Title: Val-Tyr

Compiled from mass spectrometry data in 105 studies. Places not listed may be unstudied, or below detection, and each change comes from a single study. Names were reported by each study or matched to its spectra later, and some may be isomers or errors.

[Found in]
feces (Homo sapiens)	14 studies
feces (Mus musculus)	12 studies
cecal contents (Mus musculus)	4 studies
saliva (Homo sapiens)	3 studies
cecal contents (Gallus gallus)	2 studies
liver (Mus musculus)	2 studies
colon contents (Mus musculus)	2 studies
blood serum (Mus musculus)	2 studies
feces (Rattus norvegicus)	2 studies
intestinal contents (Acrossocheilus fasciatus)	1 study
salivary gland (Aedes aegypti)	1 study
cultured cells (Alexandrium pacificum)	1 study
feces (Andrias davidianus)	1 study
polyp (Aurelia coerulea)	1 study
polyp (Aurelia coerulea with Bacillus paramycoides)	1 study
fruiting body (Auricularia heimuer)	1 study
leaf (Avena sativa)	1 study
cultured cells (Bacillus siamensis)	1 study
liver (Bos grunniens)	1 study
jejunal contents (Bos taurus)	1 study
leaf (Camellia sinensis)	1 study
blood plasma (Canis lupus familiaris)	1 study
antler tip mesenchyme (Cervus nippon)	1 study
seed (Chenopodium album)	1 study
seed (Chenopodium formosanum)	1 study
seed (Chenopodium quinoa)	1 study
leaf (Chimonobambusa quadrangularis)	1 study
intestine (Ctenopharyngodon idella)	1 study
intestine (Eleutheronema tetradactylum)	1 study
liver (Eleutheronema tetradactylum)	1 study
cultured cells (Escherichia coli)	1 study
cecum (Gallus gallus)	1 study
cultured cells (Hannaella zeae)	1 study
colorectal tumor (Homo sapiens)	1 study
HepG2 cells (Homo sapiens)	1 study
vagina (Homo sapiens)	1 study
HEK293 cells (Homo sapiens)	1 study
A549 cells (Homo sapiens)	1 study
A549 cells (Homo sapiens with Alphainfluenzavirus influenzae)	1 study
biliary organoids (Homo sapiens)	1 study
A2780/DDP cells (Homo sapiens)	1 study
colorectum (Homo sapiens)	1 study
intestinal contents (Larimichthys crocea)	1 study
hepatopancreas (Macrobrachium rosenbergii)	1 study
intestinal contents (Micropterus salmoides)	1 study
hematopoietic stem cells (Mus musculus)	1 study
tumor-associated macrophages (Mus musculus)	1 study
hepatocellular carcinoma (Mus musculus)	1 study
colon (Mus musculus)	1 study
intestine (Mus musculus)	1 study
colonic contents (Mus musculus)	1 study
gut contents (Mus musculus)	1 study
cultured cells (Nostoc sp.)	1 study
rumen fluid (Ovis aries)	1 study
feces (Ovis aries)	1 study
longissimus dorsi muscle (Ovis aries)	1 study
rhizome (Paris fargesii)	1 study
rhizome (Paris forrestii)	1 study
rhizome (Paris polyphylla var. yunnanensis)	1 study
gill (Penaeus vannamei)	1 study
mycelium (Penicillium italicum)	1 study
colon (Rattus norvegicus)	1 study
feces (Rhinolophus ferrumequinum)	1 study
thallus (Riccia gothica)	1 study
thallus (Riccia subbifurca)	1 study
shoot (Secale cereale)	1 study
intestinal contents (Siniperca chuatsi)	1 study
fruit (Solanum lycopersicum)	1 study
cultured cells (Staphylococcus aureus)	1 study
feces (Sus scrofa)	1 study
colon contents (Sus scrofa)	1 study
longissimus dorsi muscle (Sus scrofa)	1 study
stinky tofu brine (microbial community with Glycine max)	1 study

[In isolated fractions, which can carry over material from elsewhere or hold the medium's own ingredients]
cell suspension culture, soluble fraction (Arabidopsis thaliana)	1 study
cultured cells, culture medium (Enterococcus faecium)	1 study
root, root exudates (Glycine max)	1 study
cultured cells, culture medium (Limosilactobacillus fermentum)	1 study
cultured cells, culture medium (Rhizopus microsporus)	1 study
cultured cells, extracellular vesicles (Shewanella oneidensis)	1 study
cultured cells, culture medium (Streptomyces sp. HU2014)	1 study

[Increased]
cisplatin-resistant human A2780/DDP ovarian cancer cells | cisplatin (10 µM, 24 h) vs control | 6.2x (n=3)
feces of people taking metformin | high vs low responders to metformin | 2.1x (n=23)
Changsha stinky tofu fermentation brine | 45 days vs 0 days of fermentation | 4.4x (n=6)
Changsha stinky tofu fermentation brine | 60 days vs 0 days of fermentation | 2.8x (n=6)

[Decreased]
human stool | post-cholecystectomy diarrhea vs healthy | 2.6x (n=17)
feces of male C57BL/6J mice | cefaclor exposure vs no antibiotic | 1.9x (n=10)